TG 16:0_18:3_18:3

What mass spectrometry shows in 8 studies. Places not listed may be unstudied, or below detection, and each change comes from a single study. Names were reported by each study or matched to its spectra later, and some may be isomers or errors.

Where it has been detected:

- root (Arabidopsis thaliana); 2 studies
- liver (Mus musculus); 2 studies
- shoot (Arabidopsis thaliana); 1 study
- seed (Coffea arabica); 1 study
- colon contents (Mus musculus); 1 study
- colon contents (Mus musculus with Trichinella spiralis); 1 study
- leaf (Zea mays); 1 study

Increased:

- high-MUFA diet vs low-fat diet, both under cold exposure with calorie restriction, in interscapular brown adipose tissue of mice: 3.5× (n=5)